# Colonic content metabolites after 24 hours of fasting versus ad libitum feeding in mice

Male C57BL/6J mice went without food for 24 hours, with water available, and were compared with mice fed chow at will. Their colonic contents were profiled by untargeted LC-MS/MS. Prolonged fasting empties the gut of diet-derived material, so its contents come increasingly from bile, mucus, shed epithelial cells and microbes.

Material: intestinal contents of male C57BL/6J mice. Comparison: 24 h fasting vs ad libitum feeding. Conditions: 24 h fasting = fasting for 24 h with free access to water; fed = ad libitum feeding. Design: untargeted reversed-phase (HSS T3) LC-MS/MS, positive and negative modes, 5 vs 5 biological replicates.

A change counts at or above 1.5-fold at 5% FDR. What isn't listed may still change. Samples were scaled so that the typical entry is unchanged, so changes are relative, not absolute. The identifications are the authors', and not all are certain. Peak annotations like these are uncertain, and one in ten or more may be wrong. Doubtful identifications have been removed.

Of 252 compounds tested, 19 were higher and 18 lower in “24 h fasting” than in “fed”.

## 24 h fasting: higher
- Cer 18:0;O2/16:0  44x, 5/5 agree
- PE 18:2_18:2  9x, 5/5 agree
- Cholesterol  8.9x, 5/5 agree
- Spermine  7.7x, 5/5 agree
- Pro-Pro  7.4x, 5/5 agree
- Arachidic acid  6.2x, 5/5 agree
- alpha-Tocopherol  6x, 5/5 agree
- LPE 18:0  4.9x, 5/5 agree
- Met-Leu  4.5x, 4/5 agree
- CAR 16:1  4x, 5/5 agree
- Aspartic acid  4x, 5/5 agree
- Spermidine  3.7x, 5/5 agree
- Phe-Glu  3.6x, 5/5 agree
- 3-Hydroxybutyric acid  2.7x, 5/5 agree
- Malic acid  2.7x, 4/5 agree
- Glyceric acid  2.4x, 5/5 agree
- Creatine  2.2x, 5/5 agree
- CAR 18:0  2x, 5/5 agree
- Histidine  1.8x, 5/5 agree

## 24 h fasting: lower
- MG 20:4  9.1x, 5/5 agree
- Sucrose  7.1x, 5/5 agree
- Leu-Met  6.7x, 5/5 agree
- MG 18:1  6.1x, 5/5 agree
- Xanthurenic acid  5.9x, 4/5 agree
- Val-Val  5.7x, 5/5 agree
- Arg-Ile  5.2x, 5/5 agree
- N-Acetylmethionine  4.9x, 5/5 agree
- Maltose  4.9x, 5/5 agree
- Cyclo(Leu-Phe)  4.7x, 4/5 agree
- Ala-Leu  4.1x, 5/5 agree
- Lys-Ile  3.9x, 5/5 agree
- Enterodiol  3.6x, 5/5 agree
- Leu-Leu  3.4x, 5/5 agree
- Val-Leu  3.3x, 5/5 agree
- Deoxyinosine  3x, 5/5 agree
- 9-HODE  2.8x, 5/5 agree
- 9-OxoODE  2.7x, 5/5 agree

Dietary sugars (sucrose, maltose), many dipeptides and the plant-lignan metabolite enterodiol are lower after fasting. Lipids such as cholesterol, a ceramide, PE and LPE species, as well as 3-hydroxybutyric acid, spermine and spermidine, are higher. Much of this likely reflects a change in what the contents consist of, from food residue toward host-derived material, rather than altered metabolic activity alone.